## Polar metabolites detected in shoots of Lotus tenuis var. La Esmeralda under control conditions

Lotus tenuis (syn. Lotus glaber) is a forage legume grown on lowland grasslands. It is commonly described as fairly tolerant of salinity, although it is not a true halophyte. Whole shoots from plants grown in soil for 32 days without added NaCl were profiled by GC–MS of derivatized polar extracts.

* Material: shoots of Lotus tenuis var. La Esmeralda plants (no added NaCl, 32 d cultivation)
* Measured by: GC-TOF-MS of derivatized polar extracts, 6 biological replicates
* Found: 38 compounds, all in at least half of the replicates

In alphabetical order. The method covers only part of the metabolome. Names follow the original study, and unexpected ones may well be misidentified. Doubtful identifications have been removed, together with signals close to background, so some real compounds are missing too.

2-Isopropylmalic acid; 3-Cyanoalanine: found in 3 of 6; 4-Hydroxybenzoic acid; 4-Hydroxybutyric acid: found in 3 of 6; 4-Hydroxycinnamic acid; 4-O-Methyl-myo-inositol; Alanine; Ascorbic acid: found in 3 of 6; Azelaic acid: found in 4 of 6; beta-Alanine; Citramalic acid; Dehydroascorbic acid; Erythritol; Ferulic acid: found in 3 of 6; Fructose; Fumaric acid; Galactinol; Galactonic acid; Glucaric acid; Gluconolactone; Glucose; Glutamic acid; Glyceric acid; Glycerophosphoglycerol; Glycine: found in 3 of 6; Gulonic acid: found in 5 of 6.
Malonic acid; Maltose: found in 3 of 6; Methyl glucoside; myo-Inositol; Orotic acid; Phosphate; Pinitol; Serine; Succinic acid; Sucrose; Threonine; Trehalose.

The list includes sugars, amino acids, organic acids and the phenolic acids ferulic and 4-hydroxycinnamic acid. Both the reduced and oxidized forms of ascorbate (ascorbic and dehydroascorbic acid) were detected.